Left ventricle metabolites of mice with muscle-specific Sdhaf4 knockout compared with floxed littermates

SDHAF4 is an assembly factor for succinate dehydrogenase (mitochondrial complex II), the enzyme that oxidises succinate to fumarate and links the TCA cycle to the electron transport chain. Deleting Sdhaf4 with Ckmm-Cre removes it from both cardiac and skeletal muscle. By 8 weeks these mice develop dilated cardiomyopathy that progresses to heart failure. Left ventricles of knockout mice were compared with Cre-negative floxed littermates by GC-MS after methoximation and silylation.

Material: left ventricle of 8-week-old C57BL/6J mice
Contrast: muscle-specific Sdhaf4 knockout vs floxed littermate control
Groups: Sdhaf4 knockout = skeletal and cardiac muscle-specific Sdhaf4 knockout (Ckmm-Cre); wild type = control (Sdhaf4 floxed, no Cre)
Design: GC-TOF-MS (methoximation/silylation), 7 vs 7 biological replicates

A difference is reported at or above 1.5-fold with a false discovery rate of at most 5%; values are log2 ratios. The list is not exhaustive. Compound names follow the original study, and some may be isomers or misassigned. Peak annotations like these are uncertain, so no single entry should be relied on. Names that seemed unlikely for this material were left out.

Of 112 compounds tested, 4 were higher and 5 lower in “Sdhaf4 knockout” than in “wild type”.

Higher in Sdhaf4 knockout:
Gluconic acid: +1.6, 7/7 agree
1,5-Anhydroglucitol: +1.4, 7/7 agree
Uracil: +1.2, 7/7 agree
4-Hydroxyphenylpyruvic acid: +1.0, 7/7 agree

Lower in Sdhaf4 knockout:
Normetanephrine: -2.0, 7/7 agree
Lysine: -1.2, 7/7 agree
GABA: -1.2, 7/7 agree
Myristoleic acid: -1.0, 7/7 agree
Adenine: -0.8, 7/7 agree

Few compounds pass the test, and they do not share an obvious pathway: gluconic acid, 1,5-anhydroglucitol and uracil rise, while normetanephrine, lysine and GABA fall. Because the deletion also affects skeletal muscle and the hearts are failing, some differences may reflect systemic or circulating changes rather than cardiomyocyte metabolism alone.